# Neutral lipid and phospholipid changes in human HepG2 cells treated with palmitate

HepG2 human hepatoma cells were loaded with 0.25 mM palmitate for 24 hours and compared with untreated cells by positive-ion LC-MS/MS lipidomics. Palmitate is the most common saturated fatty acid in the diet and in blood; in excess it is stored in triacylglycerols and other lipids and is used to model the lipotoxicity linked to fatty liver and insulin resistance.

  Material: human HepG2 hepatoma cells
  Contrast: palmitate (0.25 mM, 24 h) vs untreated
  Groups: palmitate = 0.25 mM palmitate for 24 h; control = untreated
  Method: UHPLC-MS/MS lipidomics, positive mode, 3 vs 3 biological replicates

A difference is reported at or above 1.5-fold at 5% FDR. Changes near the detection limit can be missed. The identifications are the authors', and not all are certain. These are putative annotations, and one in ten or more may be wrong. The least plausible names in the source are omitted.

Of 122 compounds compared, 34 were higher and 15 lower in “palmitate” than in “control”.

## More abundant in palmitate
compound,fold,same direction in,q
TG 16:0_16:0_16:0,27x,3/3,4e-07
CE 16:0,17x,3/3,0.001
TG 16:0_16:0_18:0,11x,3/3,8e-06
TG 14:0_16:0_16:0,9.6x,3/3,4e-07
TG 16:0_16:0_16:1,7.6x,3/3,4e-07
DG 16:0_16:0,6.6x,3/3,3e-05
TG 16:0_18:2_18:2,6.5x,3/3,3e-06
TG 16:0_16:1_16:1,6.5x,3/3,4e-07
TG 16:1_16:1_16:1,5.4x,3/3,3e-06
TG 16:0_16:1_20:4,5x,3/3,3e-05
TG 14:0_16:0_16:1,4.8x,3/3,2e-06
TG 16:0_16:0_18:1,4.8x,3/3,1e-06
CAR 16:0,4.6x,3/3,0.001
TG 16:1_16:1_18:1,4.2x,3/3,3e-06
TG 14:0_14:0_16:0,4.1x,3/3,1e-05
TG 16:0_16:1_18:1,3.8x,3/3,1e-06
TG 15:0_16:0_16:0,3.1x,3/3,0.0003
TG 16:0_18:0_18:1,3x,3/3,3e-06
TG 16:0_18:1_22:6,2.8x,3/3,3e-05
CE 16:1,2.8x,3/3,0.007
TG 16:1_18:1_18:2,2.8x,3/3,0.004
PI 16:0_20:4,2.4x,3/3,0.001
TG 16:0_18:0_18:0,2.2x,3/3,0.002
DG 16:0_16:1,2.1x,3/3,0.0004
DG 16:0_18:0,2x,3/3,0.002
DG 36:4,2x,3/3,0.004
PE 16:1_16:1,1.9x,3/3,0.005
Cer 18:1;O2/18:0,1.8x,3/3,0.002
TG 16:1_18:1_18:1,1.8x,3/3,0.0001
PE 16:0_16:1,1.7x,3/3,0.03
PE 16:0_16:0,1.7x,3/3,0.005
TG 18:1_18:1_22:6,1.6x,3/3,0.02
LPC 16:1,1.6x,3/3,0.006
TG 16:0_18:1_18:1,1.5x,3/3,0.0003

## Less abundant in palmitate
metabolite,fold,same direction in,q
PC 18:1_20:3,2.7x,3/3,0.001
PI 18:1_20:3,2.6x,3/3,0.03
PC 18:1_22:6,2x,3/3,0.005
PE 18:1_22:6,1.8x,3/3,0.0008
PC 40:6,1.8x,3/3,0.02
CE 20:4,1.7x,3/3,0.03
PC 18:1_20:4,1.7x,3/3,0.001
SM 38:1;O2,1.7x,3/3,0.03
PC 18:1_18:1,1.7x,3/3,0.002
PE 18:1_20:3,1.6x,3/3,0.002
PC 16:0_20:3,1.6x,3/3,0.008
PS 18:0_22:6,1.6x,3/3,0.002
PC 14:0_16:0,1.6x,3/3,0.002
PE 18:1_20:4,1.5x,3/3,0.02
SM 42:3;O2,1.5x,3/3,0.03

The largest increases are in palmitate-containing lipids, notably those with several palmitoyl (16:0) chains such as tripalmitin and dipalmitoyl diacylglycerol, along with cholesteryl palmitate and palmitoylcarnitine, the form in which palmitate enters mitochondria for oxidation. Phosphatidylcholines and phosphatidylethanolamines containing polyunsaturated chains such as 20:3, 20:4 and 22:6 tend to decrease, consistent with dilution by the incoming saturated fatty acid.